## Flavonoid metabolites in maize roots colonized by Trichoderma virens Δvir4 versus wild-type fungus

Maize seeds were inoculated with conidia of the root endophyte Trichoderma virens, either the wild-type strain Gv29-8 or a knockout lacking vir4, a fungal gene involved in specialized metabolism. The seedlings were germinated and then grown in sterile hydroponic culture until five days after inoculation, and whole root systems were profiled by reversed-phase UHPLC-QTOF-MS in negative mode. The named compounds are flavonoids.

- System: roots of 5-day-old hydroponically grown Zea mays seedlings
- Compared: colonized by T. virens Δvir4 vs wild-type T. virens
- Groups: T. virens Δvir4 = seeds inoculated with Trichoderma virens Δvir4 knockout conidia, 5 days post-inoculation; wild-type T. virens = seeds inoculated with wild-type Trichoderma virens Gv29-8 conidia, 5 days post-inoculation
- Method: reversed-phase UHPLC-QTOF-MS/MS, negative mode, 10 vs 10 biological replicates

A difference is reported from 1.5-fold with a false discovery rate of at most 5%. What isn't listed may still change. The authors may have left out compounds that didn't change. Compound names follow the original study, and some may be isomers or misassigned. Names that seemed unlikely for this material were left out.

Of 11 compounds tested, none was higher and 3 lower in “T. virens Δvir4” than in “wild-type T. virens”.

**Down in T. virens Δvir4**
Metabolite	Fold
Naringenin	2.8×
Apigenin	2.7×
Dihydroxy-methoxyflavone	2.5×

Naringenin, apigenin and a dihydroxy-methoxyflavone are all lower in roots colonized by the Δvir4 mutant. All three are flavonoids, and naringenin is the flavanone precursor of flavones such as apigenin. The mutant colonizes roots less than the wild type, so part of the difference may reflect the amount of fungus in the root rather than the loss of the gene alone.